== Culture supernatant of human THP-1 monocytic cells exposed to live Gardnerella vaginalis versus unexposed cells ==

THP-1 is a human monocytic leukaemia cell line widely used as a model of monocytes. Here the cells, in RPMI 1640 medium, were exposed to live Gardnerella vaginalis, an anaerobe that dominates Lactobacillus-depleted vaginal microbiomes and is linked to bacterial vaginosis. The culture medium was then profiled for small molecules and compared with medium from cells left unexposed.

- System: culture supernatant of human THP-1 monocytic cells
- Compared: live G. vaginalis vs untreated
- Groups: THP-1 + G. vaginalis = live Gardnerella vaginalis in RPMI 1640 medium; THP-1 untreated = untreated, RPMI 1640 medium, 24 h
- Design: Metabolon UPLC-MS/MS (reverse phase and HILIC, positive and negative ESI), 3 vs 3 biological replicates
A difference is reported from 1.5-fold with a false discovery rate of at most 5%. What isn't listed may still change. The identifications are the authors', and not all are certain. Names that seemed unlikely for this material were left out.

Of 239 compounds compared, 25 were higher and 1 lower in “THP-1 + G. vaginalis” than in “THP-1 untreated”.

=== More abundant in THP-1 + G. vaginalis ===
N-Acetylglutamic acid: 88-fold; Nicotinic acid: 59-fold; Orotic acid: 43-fold; Guanosine: 16-fold; Spermidine: 13-fold; N1-Acetylspermidine: 9-fold; Pyruvic acid: 7-fold; Glycerophosphoserine (tentative): 6.5-fold; Indole-3-carboxaldehyde: 6.2-fold; N-Lactoylleucine: 4.9-fold; 2-Hydroxy-3-methylbutyric acid: 4.6-fold; Glycerophosphoinositol (tentative): 4-fold; Guanine: 3.2-fold; N-Formylmethionine: 3.2-fold; N-Acetylmethionine: 3.1-fold; N-Lactoylvaline: 2.9-fold; N-Acetylaspartic acid: 2.8-fold; Phosphoethanolamine: 2.8-fold; Cytidine: 2.8-fold; Adenine: 2.4-fold; Glycerophosphoglycerol: 1.8-fold; 2-Oxoglutaric acid: 1.5-fold.

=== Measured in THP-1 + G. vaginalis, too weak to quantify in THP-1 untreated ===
2-Hydroxy-3-methylpentanoic acid: 3/3 replicates; 2-Hydroxyisocaproic acid: 3/3 replicates; Phenyllactic acid: 3/3 replicates.

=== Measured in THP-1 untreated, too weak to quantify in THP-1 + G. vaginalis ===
5'-Methylthioadenosine: 3/3 replicates.

Nucleobases and nucleosides (guanosine, guanine, adenine, cytidine), orotate, polyamines (spermidine and N1-acetylspermidine), N-acetylated amino acids and glycerophospho head groups all rise in the medium. This mix of intracellular metabolites is compatible with release from damaged host cells, since G. vaginalis produces a cytolysin. Medium incubated with G. vaginalis alone does not show the shift, so it depends on the presence of the monocytic cells.